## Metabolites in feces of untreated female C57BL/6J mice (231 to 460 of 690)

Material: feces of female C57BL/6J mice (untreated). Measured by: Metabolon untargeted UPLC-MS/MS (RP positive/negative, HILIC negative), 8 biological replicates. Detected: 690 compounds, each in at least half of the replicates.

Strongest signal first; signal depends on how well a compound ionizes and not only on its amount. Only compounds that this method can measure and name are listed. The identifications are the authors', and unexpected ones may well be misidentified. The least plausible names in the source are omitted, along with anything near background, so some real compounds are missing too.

Name	Found in
N1-Acetylspermidine or N8-Acetylspermidine	8/8
FA 19:1	8/8
Phenethylamine	8/8
CAR 2:0	8/8
Bilirubin	8/8
Gly-Ile	8/8
1-Methyl-4-imidazoleacetic acid	8/8
N-Acetylmethionine sulfoxide	8/8
PE P-18:0/18:1	5/8
LPE P-16:0 (tentative)	8/8
PC 16:0_20:4	8/8
LPC 18:1	8/8
Sphingadienine	8/8
Inosine	8/8
beta-Homoproline	6/8
4-Amino-5-hydroxymethyl-2-methylpyrimidine	8/8
dAMP	8/8
Cys-Gly	8/8
N-Acetylisoputreanine	8/8
Imidazolelactic acid	8/8
FA 16:2	8/8
Tyramine	8/8
SM 18:0;O2/16:0 (tentative)	8/8
Chenodeoxycholic acid	5/8
AMP	8/8
4-Guanidinobutanoic acid	8/8
gamma-Glu-Ile (tentative)	8/8
PC 18:0_18:1	8/8
Ferulic acid	8/8
Cerebronic acid (tentative)	8/8
MGDG 18:2_18:2 (tentative)	8/8
Capric acid	8/8
Deoxyinosine	8/8
Trimethylamine N-oxide	8/8
Lanosterol	8/8
CAR 18:1	8/8
Guanosine	8/8
FA 14:1	8/8
Dodecanedioic acid	8/8
Piperidine	8/8
Fructoselysine	8/8
Nicotinamide	8/8
gamma-Glu-Met	8/8
Ala-Leu	8/8
DG 16:0_18:2 (tentative)	8/8
Orotic acid	8/8
gamma-Glu-Lys	8/8
Stearoyl ethanolamide	8/8
Gentisic acid	8/8
gamma-Glu-Leu	8/8
Cer t18:0/18:0 (tentative)	8/8
Glucuronic acid	8/8
Tauromuricholic acid	8/8
N6-Carboxymethyllysine	8/8
Mannose	8/8
2-Isopropylmalic acid	8/8
2'-CMP or 3'-CMP	8/8
PE 18:0_18:2 (tentative)	8/8
LPE 18:1	8/8
alpha-Tocopherol acetate	8/8
SPB 20:1;O2 (tentative)	8/8
Serotonin	8/8
LPI 16:0	8/8
2-Hydroxyoleic acid	8/8
Lys-Leu	8/8
LPG 16:0 (tentative)	8/8
PG 16:0_18:1	8/8
N6-Methyllysine	8/8
PE 16:0_16:0 (tentative)	8/8
MGDG 16:0_18:2 (tentative)	8/8
N,N,N-Trimethyl-alanylproline betaine	8/8
PE 18:2_18:2 (tentative)	8/8
3-Hydroxyoleic acid (tentative)	8/8
Creatinine	8/8
Mesobilirubinogen	8/8
Gluconic acid	8/8
Acetylglycine	8/8
Cer 18:0;O2/18:0 (tentative)	8/8
Valeric acid	8/8
9,10-DiHOME	8/8
PC 18:2_18:3 (tentative)	8/8
Picolinic acid	8/8
PC P-16:0/18:1 (tentative)	8/8
Histamine	8/8
LPG 18:0	8/8
PC P-16:0/20:4 (tentative)	8/8
N6-Formyllysine	8/8
2-Hydroxydecanedioic acid	8/8
Oxindolylalanine	7/8
Oleoyl ethanolamide	8/8
PE 18:1_18:2 (tentative)	8/8
3-Ureidoisobutyric acid	8/8
Sedoheptulose 7-phosphate	8/8
Deoxyuridine	8/8
Dehydrophytosphingosine (tentative)	8/8
Deoxyguanosine	8/8
PE 16:0_20:4 (tentative)	8/8
2-Hydroxyadipic acid	8/8
Nicotinic acid mononucleotide	8/8
Sebacic acid	8/8
2-Hydroxyglutaric acid	8/8
Indole-3-carboxylic acid	8/8
Mevalonic acid	8/8
Sedoheptulose	8/8
gamma-Glu-Val	8/8
PC 18:0_20:4	8/8
1-Deoxysphinganine	8/8
Leu-Ala	8/8
DG 18:1_18:1 (tentative)	8/8
Methyl phosphate	8/8
Palmitoylethanolamide	8/8
gamma-Glu-Thr	8/8
1-Pyrroline-5-carboxylic acid	8/8
CAR 16:0	8/8
FAHFA 18:2/18:0 (tentative)	8/8
FA 22:2	8/8
alpha-Tocotrienol	8/8
Stigmasterol	8/8
2-Hydroxy-3-methylbutyric acid	8/8
DGDG 16:0_18:2 (tentative)	8/8
Ribonic acid	8/8
gamma-Tocotrienol	8/8
Pseudouridine	8/8
myo-Inositol	8/8
Isovaleric acid	8/8
PC 16:0_16:1 (tentative)	7/8
gamma-Glu-Ala	8/8
DG 18:2_18:3 (tentative)	8/8
UMP	8/8
Pantetheine	8/8
LPG 18:1 (tentative)	8/8
N6,N6-Dimethyllysine	8/8
PE P-16:0/20:4 (tentative)	8/8
Val-Gln	8/8
Cer 18:1;O2/18:0 (tentative)	8/8
LPE 18:2 (tentative)	8/8
LPI 18:0	8/8
Stachydrine	8/8
Trigonelline	8/8
Riboflavin	8/8
CAR 18:0	8/8
Tryptamine	8/8
1-Methyl-5-imidazolelactic acid	8/8
Arabonic acid or Xylonic acid	8/8
Homocitrulline	8/8
N1-Methyl-4-pyridone-3-carboxamide	8/8
dTMP	8/8
gamma-Glu-Cit (tentative)	8/8
Glucose 6-phosphate	8/8
3-Hydroxybutyric acid	8/8
9,10-DiHOME sulfate	8/8
Leu-Gln (tentative)	8/8
Imidazoleacetic acid	8/8
DGDG 18:2_18:2 (tentative)	8/8
Homoserine	8/8
3-(3-Hydroxyphenyl)propanoic acid	8/8
N-Acetylthreonine	8/8
Mevalonolactone	8/8
Thymine	8/8
gamma-Glu-Gln	8/8
Pyridoxamine 5'-phosphate	8/8
Argininic acid (tentative)	8/8
GMP	8/8
3-Hydroxyisovaleric acid	8/8
Taurocholic acid	8/8
2,3-Dihydroxyisovaleric acid	8/8
Cer 17:1;O2/16:0 (tentative)	8/8
Enterodiol	8/8
5-Methyl-2'-deoxycytidine	8/8
Undecanedioic acid	8/8
5-Hydroxyindoleacetic acid	8/8
PE 18:0_18:1	8/8
CAR 16:1 (tentative)	8/8
Gln-Leu	8/8
Fructose	8/8
Dihydrouridine	8/8
Coprostanol	8/8
N-Acetyltaurine	8/8
Hexadecanedioic acid	8/8
gamma-Glu-Phe	8/8
Citric acid	8/8
N,N-Dimethyl-Pro-Pro	8/8
Threonic acid	8/8
LPC P-16:0 (tentative)	8/8
Butyrylputrescine or Isobutyrylputrescine	8/8
Adenylyladenosine (tentative)	8/8
epsilon-(gamma-Glutamyl)lysine	8/8
Pro-Gly	7/8
FMN	8/8
5'-Methylthioadenosine	7/8
Thiamine monophosphate	8/8
Guanidoacetic acid	8/8
Histidine	8/8
Adenylyl-(3'-5')-uridine	8/8
Phe-Gly	8/8
PE P-18:0/20:4 (tentative)	8/8
CAR 4:0;OH	8/8
Pyroglutamic acid	8/8
Ribulose or Xylulose	8/8
Bilirubin (tentative)	7/8
MG 18:3	8/8
5-Methylcytosine	8/8
3-Methylglutaric acid or 2-Methylglutaric acid	7/8
3,4-Dihydroxybutyric acid	8/8
3-Hydroxyphenylacetic acid	8/8
3-Dehydroshikimic acid	8/8
Thr-Phe	8/8
N6-Methyladenosine	8/8
18-Methylnonadecanoic acid	8/8
N-Acetylglutamine	8/8
Phosphocholine	8/8
MG 15:0	8/8
N-Formylanthranilic acid	8/8
Salicylic acid	8/8
Oxalic acid	8/8
Kynurenine	8/8
N-Acetylasparagine	8/8
3-Hydroxysebacic acid	8/8
Cystathionine	8/8
MGDG 18:2_18:3 (tentative)	6/8
gamma-Glu-Gly	5/8
3-Methyl-2-oxobutanoic acid	8/8
Oleoylcholine	8/8
16-Hydroxyhexadecanoic acid	5/8
N-Acetylmethionine	8/8
gamma-Glu-His	8/8
N-Acetylglucosamine 6-sulfate	8/8
3-Methylhistidine	8/8
Pimelic acid	8/8
N,N'-Diacetylchitobiose	8/8